== Fecal short-chain fatty acids in mice after levofloxacin compared with saline ==

Mice were treated subcutaneously with the fluoroquinolone levofloxacin (235 mg/kg once a day) or saline for five days. Their feces were sampled at day 7, after a 36-hour washout. Short-chain fatty acids, the main products of bacterial fermentation in the colon, were quantified by targeted LC-MS after derivatization.

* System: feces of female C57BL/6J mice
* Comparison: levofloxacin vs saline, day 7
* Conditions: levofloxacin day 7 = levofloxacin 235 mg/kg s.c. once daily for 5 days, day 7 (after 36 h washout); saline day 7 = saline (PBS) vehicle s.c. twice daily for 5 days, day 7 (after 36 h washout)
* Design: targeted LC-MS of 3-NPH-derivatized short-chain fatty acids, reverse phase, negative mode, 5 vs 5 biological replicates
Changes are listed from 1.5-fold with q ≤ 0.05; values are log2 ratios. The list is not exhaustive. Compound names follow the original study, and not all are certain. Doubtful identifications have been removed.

Of 7 compounds tested, none was higher and 7 lower in “levofloxacin day 7” than in “saline day 7”.

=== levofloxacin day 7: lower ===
* Valeric acid — -7.9, 5/5 agree
* Isobutyric acid — -4.4, 5/5 agree
* Butyric acid — -4.3, 5/5 agree
* Isovaleric acid — -4.3, 5/5 agree
* 2-Methylbutyric acid — -4.2, 5/5 agree
* Propionic acid — -2.6, 5/5 agree
* Acetic acid — -2.1, 5/5 agree

All seven acids decreased. Valerate fell much more than the rest, and acetate and propionate changed the least. The branched-chain acids and butyrate fell by similar amounts, which points to a broad loss of fermenting anaerobes.